Glycerophosphoric acid

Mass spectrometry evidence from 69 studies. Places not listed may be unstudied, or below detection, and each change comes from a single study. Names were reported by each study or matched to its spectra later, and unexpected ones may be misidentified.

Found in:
  blood serum (Homo sapiens); 3 studies
  blood (Homo sapiens); 3 studies
  intestinal contents (Larimichthys crocea); 2 studies
  blood serum (Mus musculus); 2 studies
  feces (Mus musculus); 2 studies
  colon (Mus musculus); 2 studies
  midgut (Bombyx mori); 1 study
  whole larva (Bombyx mori); 1 study
  blood serum (Bos taurus); 1 study
  milk (Bos taurus); 1 study
  rumen fluid (Bos taurus); 1 study
  copepodite (Calanus helgolandicus with Calanus finmarchicus); 1 study
  cultured cells (Candida albicans); 1 study
  cultured cells (Candida glabrata); 1 study
  semen (Capra hircus); 1 study
  cultured cells (Chlorella); 1 study
  sperm (Crassostrea gigas); 1 study
  oocytes (Crassostrea gigas); 1 study
  liver (Eleutheronema tetradactylum); 1 study
  intestine (Eleutheronema tetradactylum); 1 study
  hepatopancreas (Eriocheir sinensis); 1 study
  seminal plasma (Gallus gallus); 1 study
  hemolymph (Glossina morsitans morsitans); 1 study
  cultured cells (Hannaella zeae); 1 study
  colorectal tumor (Homo sapiens); 1 study
  carotid atherosclerotic plaque (Homo sapiens); 1 study
  bronchoalveolar lavage fluid (Homo sapiens with Mycoplasma pneumoniae); 1 study
  HCT116 cells (Homo sapiens); 1 study
  AGS cells (Homo sapiens); 1 study
  urine (Homo sapiens); 1 study
  seminal plasma (Homo sapiens); 1 study
  A549 cells (Homo sapiens); 1 study
  A549 cells (Homo sapiens with Alphainfluenzavirus influenzae); 1 study
  feces (Homo sapiens); 1 study
  saliva (Homo sapiens); 1 study
  semen (Homo sapiens); 1 study
  blood plasma (Homo sapiens); 1 study
  red blood cells (Homo sapiens); 1 study
  THP-1 cells (Homo sapiens); 1 study
  cultured cells (Komagataella phaffii); 1 study
  cultured cells (Microcystis aeruginosa); 1 study
  sperm (Mus musculus); 1 study
  colon contents (Mus musculus); 1 study
  4T1 tumor (Mus musculus); 1 study
  subcutaneous adipose tissue (Mus musculus); 1 study
  J2 macrophages (Mus musculus); 1 study
  J2 macrophages (Mus musculus with Cowpox virus); 1 study
  liver (Mus musculus); 1 study
  cecal content (Mus musculus); 1 study
  heart (Mus musculus); 1 study
  leaf (Nicotiana tabacum with Enterobacter hormaechei); 1 study
  cultured cells (Nostoc sp.); 1 study
  gill (Penaeus vannamei); 1 study
  blood plasma (Rattus norvegicus); 1 study
  brain (Rattus norvegicus); 1 study
  blood serum (Rattus norvegicus); 1 study
  INS-1 cells (Rattus norvegicus); 1 study
  cultured cells (Saccharomyces cerevisiae); 1 study
  cultured cells (Schizosaccharomyces pombe); 1 study
  intestine (Seriola dumerili); 1 study
  tuber (Solanum tuberosum); 1 study
  biceps femoris muscle (Sus scrofa); 1 study
  leaf (Undaria pinnatifida); 1 study

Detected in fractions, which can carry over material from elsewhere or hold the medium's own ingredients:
  proximal colon, mucus (Mus musculus); 1 study
  mid colon, mucus (Mus musculus); 1 study
  distal colon, mucus (Mus musculus); 1 study
  cultured cells, culture medium (Saccharomyces cerevisiae); 1 study

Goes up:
  ASN2 deletion vs wild type, in Candida glabrata cells cultured in DMEM for 3 h: 2.5x (n=6)
  cowpox virus infection (MOI 0.5, 24 h) vs uninfected, in immortalized mouse J2 macrophages: 1.7x (n=6)

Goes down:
  ApcMin/+ vs wild type, both on a high-fat diet, in blood serum of male mice on a 60% high-fat diet: 2.2x (n=6)
  DSS-induced colitis vs healthy control, in colon tissue of male C57BL/6 mice: 15x (n=6)
  1 mM L-asparagine vs unsupplemented, both ASN2 deletion, in Candida glabrata cells cultured in DMEM for 3 h: 2.6x (n=6)
  4-day antibiotics vs untreated, distal colon, in mucus layer scraped from the distal colon of mice: 5.5x (n=8)
  high vs low muscle elasticity, males, in intestinal contents of seven-month-old male farmed large yellow croaker (Larimichthys crocea): 21x (n=3)
  4-day antibiotics vs untreated, mid colon, in mucus layer scraped from the mid colon of mice: 7.6x (n=8)
  4-day antibiotics vs untreated, proximal colon, in mucus layer scraped from the proximal colon of mice: 3.5x (n=8)

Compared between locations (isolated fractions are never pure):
  red blood cells vs plasma, after 10 h fasting, in Homo sapiens: 1.9x higher (n=4)